**Fecal metabolites of ethanol-fed C57BL/6J mice given royal jelly versus ethanol alone**

Male C57BL/6J mice were fed a Lieber-DeCarli liquid diet containing 5% ethanol, a standard model of alcoholic fatty liver disease. Some also received royal jelly at 200 mg/kg/day. Royal jelly is a protein-rich honeybee secretion whose signature fatty acid is 10-hydroxy-2-decenoic acid. Feces were collected after the chronic feeding phase and profiled by untargeted reverse-phase LC-MS in positive ion mode.

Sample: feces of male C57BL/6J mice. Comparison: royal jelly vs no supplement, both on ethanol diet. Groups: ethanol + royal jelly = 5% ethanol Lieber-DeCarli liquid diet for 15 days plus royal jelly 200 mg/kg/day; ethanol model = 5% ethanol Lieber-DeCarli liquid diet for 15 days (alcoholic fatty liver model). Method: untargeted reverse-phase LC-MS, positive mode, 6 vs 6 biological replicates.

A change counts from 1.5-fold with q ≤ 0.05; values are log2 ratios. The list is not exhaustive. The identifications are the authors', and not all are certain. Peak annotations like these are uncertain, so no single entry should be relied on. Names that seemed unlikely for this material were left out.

Of 133 compounds tested, 11 were higher and 3 lower in “ethanol + royal jelly” than in “ethanol model”.

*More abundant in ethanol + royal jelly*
compound	log2 ratio
Val-Leu	+1.3
Val-Val	+1.2
Gln-Ile	+1.2
Asn-Leu	+1.2
Leu-Ile	+1.1
Gly-Val	+1.1
Thr-Leu	+1.1
Lys-Val	+0.9
Leu-Ser	+0.9
His-Leu	+0.8
Lys-Leu	+0.8

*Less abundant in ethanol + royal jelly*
metabolite	log2 ratio
Tyr-Ser	-2.6
Ferulic acid	-1.9
Dimethylglycine	-1.4

Most of the compounds higher with royal jelly are short dipeptides, many with leucine, valine or isoleucine residues. This may reflect incompletely digested protein from the supplement itself as much as any change in host or microbial metabolism. Feces mix diet, host and microbial products, and names from an untargeted survey are putative matches to databases.